# Metabolites of Mesorhizobium metallidurans YC-39 cells grown on standard YMA agar (negative-mode LC-MS)

Mesorhizobium metallidurans YC-39 is the dominant nitrogen-fixing symbiont isolated from root nodules of the wild legume Sophora davidii, which grows on mildly saline–alkaline soil. Here, colonies grown for five days on ordinary yeast–mannitol agar at pH 7.5 were collected, rinsed in saline and extracted with cold methanol for untargeted LC-MS/MS in negative ion mode. These unstressed cells are the reference condition for the strain's response to saline–alkali stress.

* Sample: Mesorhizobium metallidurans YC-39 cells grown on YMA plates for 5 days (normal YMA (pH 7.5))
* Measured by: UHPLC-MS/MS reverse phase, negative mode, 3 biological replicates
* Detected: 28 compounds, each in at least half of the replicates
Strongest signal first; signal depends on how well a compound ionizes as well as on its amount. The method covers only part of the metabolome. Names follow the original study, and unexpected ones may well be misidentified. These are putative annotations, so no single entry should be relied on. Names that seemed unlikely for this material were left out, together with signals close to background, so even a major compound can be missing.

| Rank | Molecule |
| --- | --- |
| 1 | LPE 18:1 |
| 2 | Stearic acid |
| 3 | FMN |
| 4 | Palmitic acid |
| 5 | 2-Isopropylmalic acid |
| 6 | Mannitol |
| 7 | Succinic acid |
| 8 | 2-Deoxyribose 5-phosphate |
| 9 | 3-Hydroxydecanoic acid |
| 10 | 4-Hydroxybenzoic acid |
| 11 | Tryptophan |
| 12 | Riboflavin |
| 13 | Phenylpyruvic acid |
| 14 | ADP |
| 15 | AMP |
| 16 | Gluconic acid |
| 17 | Citric acid |
| 18 | 5-Dehydroshikimic acid or Shikimic acid |
| 19 | Guanosine |
| 20 | Pantothenic acid |
| 21 | UMP |
| 22 | N-Acetylglutamic acid |
| 23 | Aspartic acid |
| 24 | Serine |
| 25 | Citrulline |
| 26 | Glutamine |
| 27 | Allantoin |
| 28 | gamma-Glu-Cys |

Membrane-derived lipids lead the list, with a lysophosphatidylethanolamine and the saturated fatty acids stearic and palmitic acid near the top, alongside the flavin cofactor FMN; riboflavin is also detected at a lower level. 2-Isopropylmalic acid, an intermediate of leucine biosynthesis, and the TCA-cycle intermediates succinic and citric acid are detected. Because the cells were scraped from yeast–mannitol agar, some compounds such as mannitol may partly reflect residual medium.